# Distribution of named metabolites across organs and growth stages of Peucedanum praeruptorum

Peucedanum praeruptorum is an Apiaceae herb whose root is used in Chinese medicine for its coumarins. Roots, stems and leaves were sampled from garden-grown plants at the vegetative, flowering and fruiting stages, together with flowers and fruits. Methanol extracts were profiled by untargeted liquid chromatography–mass spectrometry in positive ion mode. Because the plants grew in the field, stage differences also include seasonal differences.

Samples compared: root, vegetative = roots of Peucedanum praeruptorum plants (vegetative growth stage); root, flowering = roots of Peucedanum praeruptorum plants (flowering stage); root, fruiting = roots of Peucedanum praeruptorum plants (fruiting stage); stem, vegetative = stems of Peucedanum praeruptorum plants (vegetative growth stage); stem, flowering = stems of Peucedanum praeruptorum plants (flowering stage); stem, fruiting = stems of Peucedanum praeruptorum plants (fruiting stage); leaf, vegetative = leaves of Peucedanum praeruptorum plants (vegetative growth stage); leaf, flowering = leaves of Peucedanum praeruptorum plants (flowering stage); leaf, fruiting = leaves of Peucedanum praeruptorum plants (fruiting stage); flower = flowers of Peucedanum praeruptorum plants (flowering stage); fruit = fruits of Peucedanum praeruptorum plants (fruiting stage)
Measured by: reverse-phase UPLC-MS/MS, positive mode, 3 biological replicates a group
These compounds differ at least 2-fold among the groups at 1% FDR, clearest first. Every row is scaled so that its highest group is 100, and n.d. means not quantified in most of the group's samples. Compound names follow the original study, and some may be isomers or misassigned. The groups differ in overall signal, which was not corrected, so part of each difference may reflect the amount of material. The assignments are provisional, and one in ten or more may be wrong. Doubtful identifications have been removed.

Compound,"root, vegetative","root, flowering","root, fruiting","stem, vegetative","stem, flowering","stem, fruiting","leaf, vegetative","leaf, flowering","leaf, fruiting",flower,fruit
4-Hydroxycinnamic acid,<1,<1,<1,3,6,4,100,9,6,7,3
Glutathione disulfide,100,68,8,59,9,2,1,1,<1,14,18
Glucose 1-phosphate,44,26,11,100,21,10,2,1,<1,1,2
Esculetin,76,97,100,17,14,6,2,1,1,1,2
Syringic acid,12,42,69,11,100,84,<1,2,4,56,96
Bergapten,2,15,100,5,2,<1,1,<1,<1,<1,<1
alpha-Linolenic acid,39,100,82,23,7,8,4,2,2,4,6
Inosine,83,29,17,100,2,13,7,2,2,14,15
5'-Methylthioadenosine,19,21,4,40,6,6,100,12,11,60,17
Deoxyadenosine,69,37,100,43,10,11,7,3,1,23,89
Xanthotoxol,75,18,100,3,4,4,2,5,4,3,2
Adenine,100,43,16,78,20,15,22,7,10,58,97
Sinapic acid,15,14,25,4,86,100,17,18,11,7,15
Arginine,65,19,6,38,29,18,1,5,7,10,100
2-Aminoadipic acid,70,49,30,94,16,18,22,11,9,60,100
Columbianetin,11,11,17,41,83,87,55,92,100,76,53
FMN,36,8,22,100,50,39,39,6,10,30,47
Ferulic acid,20,20,9,34,75,30,100,43,31,56,30
Spermidine,32,6,7,74,33,39,30,90,100,90,55
Isoleucine,66,47,43,100,36,35,27,14,29,77,100
Isoquercitrin,10,6,3,7,19,44,13,7,100,4,6
AMP,100,91,24,47,64,39,9,7,20,22,44
Guanine,50,17,17,77,24,21,61,43,52,95,100
7-Demethylsuberosin,34,100,18,73,17,24,42,9,14,35,18
Methionine,78,42,24,72,20,25,10,9,24,47,100
Psoralen,9,68,13,99,100,70,40,42,26,51,38
Skimmin,46,30,29,42,30,21,100,43,52,77,18

Esculetin, xanthotoxol and bergapten are highest in roots. Columbianetin is higher in aerial organs, especially leaves and later-stage stems. 4-Hydroxycinnamic acid is concentrated in vegetative leaves, while glutathione disulfide and glucose 1-phosphate are highest in vegetative roots and stems.